PC P-18:1_22:5

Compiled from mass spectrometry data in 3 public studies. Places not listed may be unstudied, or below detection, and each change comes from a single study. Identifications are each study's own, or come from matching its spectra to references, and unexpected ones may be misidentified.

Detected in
• blood serum (Homo sapiens)  1 study
• blood serum (Mus musculus)  1 study
• blood serum (Rattus norvegicus)  1 study